**Folic acid**

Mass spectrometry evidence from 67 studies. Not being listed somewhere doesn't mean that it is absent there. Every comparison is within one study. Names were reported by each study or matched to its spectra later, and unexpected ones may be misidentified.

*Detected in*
- liver (Mus musculus)	5 studies
- feces (Mus musculus)	3 studies
- bone marrow-derived macrophages (Mus musculus)	3 studies
- THP-1 cells (Homo sapiens)	2 studies
- intestinal contents (Mus musculus)	2 studies
- MDBK cells (Bos taurus)	1 study
- mesophyll cells (Brassica napus)	1 study
- young adult (Caenorhabditis elegans)	1 study
- ovary (Canis lupus familiaris)	1 study
- cultured cells (Chaetoceros affinis)	1 study
- cultured cells (Escherichia coli)	1 study
- cultured cells (Gephyrocapsa oceanica)	1 study
- HEK293 cells (Homo sapiens)	1 study
- T47D cells (Homo sapiens)	1 study
- brain organoids (Homo sapiens)	1 study
- H1792 cells (Homo sapiens)	1 study
- U2OS cells (Homo sapiens)	1 study
- AGS cells (Homo sapiens)	1 study
- THLE-2 cells (Homo sapiens)	1 study
- skin fibroblasts (Homo sapiens)	1 study
- glioma cells (Homo sapiens)	1 study
- pluripotent stem cells (Homo sapiens)	1 study
- Hep3B cells (Homo sapiens)	1 study
- podocytes (Homo sapiens)	1 study
- SH-SY5Y cells (Homo sapiens)	1 study
- corneal epithelial cells (Homo sapiens)	1 study
- corneal epithelial cells (Homo sapiens with Panax notoginseng)	1 study
- A2780/DDP cells (Homo sapiens)	1 study
- ciPTEC cells (Homo sapiens)	1 study
- SCC13 cells (Homo sapiens)	1 study
- NCI-H295R cells (Homo sapiens)	1 study
- activated T cells (Homo sapiens)	1 study
- regulatory T cells (Homo sapiens)	1 study
- ascending aorta (Homo sapiens)	1 study
- 786-O cells (Homo sapiens)	1 study
- blood serum (Homo sapiens)	1 study
- HepG2 cells (Homo sapiens)	1 study
- ISE6 cells (Ixodes scapularis with Borrelia burgdorferi)	1 study
- ISE6 cells (Ixodes scapularis with Rickettsia buchneri)	1 study
- cultured cells (Micromonas pusilla)	1 study
- chondrocytes (Mus musculus)	1 study
- RAW264.7 cells (Mus musculus)	1 study
- tumor-associated macrophages (Mus musculus)	1 study
- bone marrow-derived dendritic cells (Mus musculus)	1 study
- NIH-3T3 cells (Mus musculus)	1 study
- peritoneal macrophages (Mus musculus)	1 study
- cultured cells (Prymnesium polylepis)	1 study
- feces (Rattus norvegicus)	1 study
- INS-1 cells (Rattus norvegicus)	1 study
- NRK-49F cells (Rattus norvegicus)	1 study

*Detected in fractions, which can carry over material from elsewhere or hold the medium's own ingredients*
- cultured cells, culture medium (Acinetobacter lwoffii)	1 study
- cultured cells, culture medium (Bifidobacterium longum)	1 study
- cultured cells, culture medium (Enterococcus faecalis)	1 study
- cultured cells, culture medium (Enterococcus faecium)	1 study
- cultured cells, culture medium (Escherichia coli)	1 study
- PANC-1 cells, culture medium (Homo sapiens)	1 study
- Ect1/E6E7 cells, culture medium (Homo sapiens)	1 study
- Ect1/E6E7 cells, culture medium (Homo sapiens with Acinetobacter lwoffii)	1 study
- glioblastoma stem cells, culture medium (Homo sapiens)	1 study
- glioblastoma stem cells, culture medium (Homo sapiens with Rattus norvegicus)	1 study
- adipocytes, culture medium (Homo sapiens)	1 study
- gastric cancer organoids, culture medium (Homo sapiens)	1 study
- Caco-2 cells, culture medium (Homo sapiens)	1 study
- bone marrow-derived macrophages, culture medium (Mus musculus)	1 study
- brain organoids, culture medium (Rattus norvegicus)	1 study
- cultured cells, culture medium (Staphylococcus epidermidis)	1 study
- cultured cells, culture medium (Staphylococcus saprophyticus)	1 study
- deep seawater, dissolved organic matter (microbial community)	1 study

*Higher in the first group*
- nitrogen stress vs nutrient replete [cultured cells of the haptophyte Prymnesium (Chrysochromulina) polylepis CCMP1757]: 3.1× (n=3)
- postnatal day 56 vs postnatal day 21, vehicle-treated [liver of C57BL/6 mice]: 4.7× (n=6)

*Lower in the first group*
- podophyllotoxin (20 mg/kg/day) vs control [serum of Sprague-Dawley rats]: 9× (n=7)
- creatine transporter knockout vs wild type, both LPS-stimulated in complete medium [LPS-stimulated bone marrow-derived dendritic cells of mice]: 1.8× (n=3)
- co-culture with A. lwoffii vs cells alone (30 h) [culture medium of human ECT1/E6E7 cervical epithelial cells co-cultured with Acinetobacter lwoffii vs culture medium of human ECT1/E6E7 cervical epithelial cells]: 1.5× (n=4)
- PCOS model (high-fat diet + DHEA) vs normal chow + vehicle [feces of female C57BL/6 mice]: 39× (n=5)